**Phenolic compounds in destoned sweet cherry fruits (Prunus avium) of six Tuscan varieties and a commercial variety, 2016 and 2017 harvests**

Whole sweet cherries without stones (flesh and skin) were taken about 60 days after flowering from old Tuscan varieties kept in a regional germplasm collection. A commercial Durone cherry bought from a shop served for comparison. Freeze-dried fruit powder was extracted in aqueous methanol and analysed by reverse-phase liquid chromatography with high-resolution tandem mass spectrometry in both ion modes. The compounds are a short list that the authors picked because they differed among varieties, annotated mostly at the level of chemical class; A- and B-type flavanol oligomers are proanthocyanidins (condensed tannins) built from catechin and epicatechin units by the phenylpropanoid pathway.

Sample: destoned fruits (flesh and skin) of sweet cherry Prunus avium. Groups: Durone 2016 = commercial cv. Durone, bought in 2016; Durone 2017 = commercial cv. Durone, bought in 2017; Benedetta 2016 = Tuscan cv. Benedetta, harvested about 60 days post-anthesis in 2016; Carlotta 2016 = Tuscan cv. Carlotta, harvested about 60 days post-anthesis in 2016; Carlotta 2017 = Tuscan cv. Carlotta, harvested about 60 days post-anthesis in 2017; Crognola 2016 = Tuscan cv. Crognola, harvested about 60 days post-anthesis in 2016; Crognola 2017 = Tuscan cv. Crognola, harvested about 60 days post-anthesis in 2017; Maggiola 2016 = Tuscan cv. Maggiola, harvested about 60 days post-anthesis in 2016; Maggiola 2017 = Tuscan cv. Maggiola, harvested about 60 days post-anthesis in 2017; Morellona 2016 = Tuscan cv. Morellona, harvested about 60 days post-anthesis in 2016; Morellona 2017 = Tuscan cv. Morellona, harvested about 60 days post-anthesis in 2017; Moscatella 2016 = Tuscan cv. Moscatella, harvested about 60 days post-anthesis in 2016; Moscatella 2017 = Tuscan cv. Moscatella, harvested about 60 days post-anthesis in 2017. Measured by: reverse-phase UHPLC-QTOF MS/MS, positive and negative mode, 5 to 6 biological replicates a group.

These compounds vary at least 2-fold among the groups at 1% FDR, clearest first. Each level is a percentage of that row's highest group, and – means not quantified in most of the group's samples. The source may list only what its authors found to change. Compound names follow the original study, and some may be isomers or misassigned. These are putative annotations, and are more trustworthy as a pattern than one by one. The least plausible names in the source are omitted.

| Molecule | Durone 2016 | Durone 2017 | Benedetta 2016 | Carlotta 2016 | Carlotta 2017 | Crognola 2016 | Crognola 2017 | Maggiola 2016 | Maggiola 2017 | Morellona 2016 | Morellona 2017 | Moscatella 2016 | Moscatella 2017 |
| --- | --- | --- | --- | --- | --- | --- | --- | --- | --- | --- | --- | --- | --- |
| B-type flavanol tetramer | <1 | <1 | 2 | <1 | <1 | 50 | 100 | 10 | <1 | 24 | 74 | 10 | 10 |
| A-type flavanol tetramer | <1 | <1 | 2 | <1 | <1 | 51 | 100 | 12 | 1 | 23 | 71 | 10 | 10 |
| B-type flavanol trimer | 2 | 1 | 3 | <1 | 2 | 48 | 100 | 15 | 3 | 31 | 78 | 14 | 16 |
| Epicatechin | 5 | 2 | 2 | <1 | 5 | 43 | 100 | 17 | 16 | 41 | 86 | 17 | 20 |
| A-type flavanol dimer | 5 | 3 | 4 | <1 | 5 | 49 | 100 | 19 | 9 | 38 | 80 | 20 | 22 |
| Catechin | 15 | 13 | 2 | <1 | 5 | 41 | 53 | 11 | 20 | 35 | 36 | 100 | 17 |
| Coumaroylquinic acid | 11 | 8 | 1 | <1 | 6 | 33 | 63 | 5 | 100 | 32 | 97 | 16 | 38 |
| B-type flavanol dimer | 3 | 2 | 5 | <1 | 3 | 47 | 100 | 20 | 6 | 30 | 78 | 13 | 15 |
| Flavanol hexoside | 4 | 5 | 2 | 1 | 8 | 47 | 100 | 16 | 24 | 53 | 90 | 45 | 24 |
| Epiafzelechin-epicatechin | 3 | 2 | 2 | 6 | 8 | 30 | 100 | 24 | 24 | 22 | 58 | 12 | 31 |
| Trihydroxyflavanone | 23 | 14 | 18 | 4 | 5 | 100 | 82 | 28 | 13 | 35 | 49 | 36 | 31 |
| Dihydroxyflavanone hexoside | 17 | 16 | 19 | 8 | 4 | 100 | 88 | 43 | 13 | 23 | 25 | 41 | 22 |
| Chlorogenic acid | 14 | 18 | 22 | 20 | 43 | 68 | 100 | 60 | 72 | 51 | 91 | 54 | 61 |
| Neochlorogenic acid | 23 | 21 | 48 | 42 | 51 | 56 | 66 | 100 | 53 | 47 | 65 | 53 | 54 |

The flavanol oligomers, from dimers to tetramers, and epicatechin all peak in Crognola 2017, followed by Morellona 2017 and Crognola 2016, while Durone, Benedetta and Carlotta stay at only a few percent of the maximum. Not every compound follows this pattern: catechin peaks in Moscatella 2016 and coumaroylquinic acid in Maggiola 2017. Chlorogenic and neochlorogenic acids vary much less across varieties than the oligomers.